Metabolite changes in shredded versus intact broccoli heads after 12 h storage

Freshly harvested broccoli heads (Brassica oleracea var. italica) were either left whole or cut into fine shreds, a high-intensity wounding of about 1.85 m2 of new surface per kg of tissue. Both were then packaged and stored for 12 hours at 20 °C. Wounding sets off defence signalling through jasmonic acid, salicylic acid and ethylene, and can redirect primary metabolism toward protective secondary metabolites such as phenolics and glucosinolates. A small panel of targeted metabolites was measured by reverse-phase liquid chromatography–mass spectrometry in positive ion mode.

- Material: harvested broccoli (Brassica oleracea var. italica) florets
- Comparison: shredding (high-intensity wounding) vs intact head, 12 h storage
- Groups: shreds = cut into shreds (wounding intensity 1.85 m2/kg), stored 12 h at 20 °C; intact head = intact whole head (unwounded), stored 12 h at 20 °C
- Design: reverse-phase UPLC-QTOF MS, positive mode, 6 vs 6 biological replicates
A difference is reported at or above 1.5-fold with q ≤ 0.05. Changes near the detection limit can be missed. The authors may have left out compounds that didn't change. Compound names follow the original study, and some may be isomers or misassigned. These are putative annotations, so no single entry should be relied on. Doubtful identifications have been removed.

Of 17 compounds compared, 3 were higher and none lower in “shreds” than in “intact head”.

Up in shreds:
metabolite	factor
Methionine	3.4-fold
Linoleic acid	1.8-fold
Glutamic acid	1.5-fold

Methionine shows the largest rise, and it is the precursor of both ethylene and the aliphatic glucosinolates typical of brassicas. Linoleic acid, a membrane fatty acid, and glutamic acid rise more modestly. The panel is small and the identifications are putative, so these few rises indicate a shift toward precursor supply rather than a full picture of wound metabolism.